Surface soil metabolites in karst secondary forest versus brushwood, southern China

Along karst secondary succession, the vegetation moves from grassland through brushwood to secondary and then primary forest. This comparison covers surface soil (0–10 cm) under secondary forest, with trees such as Cleistanthus sumatranus and Ficus hispida, and under brushwood in Guangxi, southern China. Each sample pools five cores from one plot, sieved to remove visible roots and stones, and was profiled by untargeted reversed-phase LC-MS/MS in positive ion mode.

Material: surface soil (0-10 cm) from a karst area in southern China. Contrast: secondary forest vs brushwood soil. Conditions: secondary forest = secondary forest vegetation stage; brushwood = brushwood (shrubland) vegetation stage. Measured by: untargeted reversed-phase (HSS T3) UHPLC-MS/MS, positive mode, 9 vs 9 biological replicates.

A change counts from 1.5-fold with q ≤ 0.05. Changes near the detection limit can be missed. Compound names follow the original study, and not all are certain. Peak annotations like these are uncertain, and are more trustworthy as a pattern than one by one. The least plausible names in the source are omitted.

Of 22 compounds tested, 1 was higher and none lower in “secondary forest” than in “brushwood”.

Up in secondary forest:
compound,factor,consistent_replicates,q
LPE 16:0,2.1×,9/9,0.008

The lysophospholipid LPE 16:0 is higher in secondary forest soil than in brushwood soil. Lysophospholipids in soil come from the membranes of microbes, roots and soil fauna, so this change may track differences in living biomass.